Metabolites in developing Qingfengai rice grains at 14 versus 10 days after flowering

Whole developing grains of the indica rice cultivar Qingfengai were collected from field-grown plants, freeze-dried, extracted with 80% methanol and profiled by reverse-phase liquid chromatography–mass spectrometry in positive ion mode. From 10 to 14 days after flowering the endosperm is actively filling with starch and storage protein.

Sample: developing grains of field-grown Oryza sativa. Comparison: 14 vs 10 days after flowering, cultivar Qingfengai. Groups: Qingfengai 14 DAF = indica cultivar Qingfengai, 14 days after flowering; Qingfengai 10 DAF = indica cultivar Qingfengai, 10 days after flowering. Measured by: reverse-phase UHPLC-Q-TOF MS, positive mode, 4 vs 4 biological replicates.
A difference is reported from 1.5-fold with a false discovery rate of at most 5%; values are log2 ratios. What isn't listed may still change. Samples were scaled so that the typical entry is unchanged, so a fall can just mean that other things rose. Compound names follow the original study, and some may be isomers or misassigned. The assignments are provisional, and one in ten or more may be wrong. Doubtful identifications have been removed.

Of 53 compounds tested, 1 was higher and 9 lower in “Qingfengai 14 DAF” than in “Qingfengai 10 DAF”.

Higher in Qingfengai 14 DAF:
Name,Log2 fold change,Same direction in,q
Apigenin C-hexoside C-coumaroylhexoside,+0.8,4/4,0.01

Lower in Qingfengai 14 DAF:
Molecule,Log2 fold change,Same direction in,q
GABA,-1.9,4/4,5e-09
Argininosuccinic acid,-1.5,4/4,1e-07
Glu-Leu,-1.2,4/4,0.004
Nicotinic acid,-0.9,4/4,3e-07
Lysine,-0.8,4/4,3e-07
Pheophorbide A,-0.8,4/4,0.0001
Guanosine,-0.8,4/4,3e-07
Proline,-0.7,4/4,3e-07
Serine,-0.7,4/4,0.0003

Changes are mostly moderate decreases in GABA, argininosuccinate, the dipeptide Glu-Leu and several amino acids. An apigenin C-glycoside rises.